# Lipids and metabolites of mock-infected human A549 lung cancer cells (negative-ion LC-MS)

Human A549 lung adenocarcinoma cells were mock-infected, then washed, scraped and collected 24 hours later as uninfected controls for a Newcastle disease virus infection study. Lipids and small metabolites were extracted and measured by untargeted LC-MS in negative ion mode, which favours fatty acids, acidic phospholipids and phosphorylated metabolites.

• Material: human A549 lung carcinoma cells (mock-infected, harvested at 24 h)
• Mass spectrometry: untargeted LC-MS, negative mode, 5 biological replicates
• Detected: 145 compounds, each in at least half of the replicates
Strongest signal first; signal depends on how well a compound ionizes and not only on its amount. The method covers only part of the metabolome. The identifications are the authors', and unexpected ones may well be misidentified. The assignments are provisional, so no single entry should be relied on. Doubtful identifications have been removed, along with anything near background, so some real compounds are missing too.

Palmitoleic acid; Inosine; Uracil; Uridine; Docosahexaenoic acid; Glutamic acid; Myristic acid; N-Acetylaspartic acid; Cysteine-glutathione disulfide; SM 34:1;O2; PE 34:3; FA 20:1.
UDP-N-acetylglucosamine; Arachidonic acid; Palmitic acid; PG 16:0_18:2; PG 16:0_18:1; UDP-glucuronic acid; PE P-16:0/22:6; Taurine; Pyroglutamic acid; Leucine; LPC 18:1; Adenine.
Cer 18:1;O2/16:0; Xanthine; PE 36:2; LPE P-16:0; Lactic acid; PG 36:3; Phenylalanine; PI 36:2; PC 32:2; Aspartic acid; UMP; PS 16:0_18:1.
myo-Inositol; PC 30:1; PI 38:4; PE P-16:0_20:5; Glutathione disulfide; LPE 18:0; PI 34:2; LPE 18:1; Pantothenic acid; PG 18:0_20:4; Malic acid; Cystine.
PS 18:0_18:2; PE P-18:1/22:6; LPI 18:0; PS 18:0_18:1; Arachidic acid; PE 16:0_20:4; Proline; PE 32:1; PE 16:0_18:1; PE 18:0_18:1; PG 32:2; LPC O-16:0.
PS 34:2; LPE P-18:1; gamma-Linolenic acid; SM 34:2;O2; PE P-16:0/16:1; PG 34:3; LPE 16:0; Cer 34:2;O2; SM 32:1;O2; GMP; PE P-18:1_18:1; UDP-galactose.
Cer 18:1;O2/14:0; gamma-Glu-Glu; PI 36:4; N-Acetylglucosamine 6-phosphate; PI 40:6; SM 33:1;O2; Glycine; Glutamine; Serine; Ribose 5-phosphate; Pseudouridine; Xanthosine.
IMP; Asparagine; PS 38:3; CMP-N-acetylneuraminic acid; PI 32:1; LPS 18:1; HexCer 18:1;O2/16:0; Glucose 6-phosphate; Glycerophosphoethanolamine; Ser-Glu; UDP-xylose; LPI 16:0.
PE P-18:0/18:1; PI 40:5; PS 16:0_20:4; CDP-choline; SM 42:2;O2; PC 40:4; Dihomo-gamma-linolenic acid; Threonine; LPC 16:0; Mannose 6-phosphate; LPE 18:2; 2-Oxoglutaric acid.
PS 38:6; LPC 20:4; dTMP; Glycerol 3-phosphate; Succinic acid; PS 40:4; CDP-ethanolamine; LPC 22:6; GDP-fucose; Cystathionine; Cys-Gly; gamma-Glu-Val.
Sedoheptulose 7-phosphate; Glu-Leu; Pro-Asn; Deoxycytidine; Gly-Asp; Fructose 1,6-bisphosphate; ADP-ribose; NAD+; SM 40:2;O2; gamma-Glu-Met; PA 18:0_18:1; ATP.
Sphingosine; Val-His; Val-Asn; Gly-His; LPG 16:0; LPA 18:0; Ornithine; CDP; LPS 20:4; SM 30:1;O2; Ser-His; Acetyl-CoA.
CoA 16:0.

Free fatty acids such as palmitoleic, docosahexaenoic, myristic, arachidonic and palmitic acid rank high, alongside nucleosides and bases (inosine, uracil, uridine) and glutamate. Several glycerophospholipid classes are represented, including PE, PG, PI and PS species, ethanolamine plasmalogens and lysophospholipids, together with nucleotide sugars such as UDP-N-acetylglucosamine and UDP-glucuronic acid. Phosphatidylcholines ionize poorly in this mode, so their place in this ranking understates them.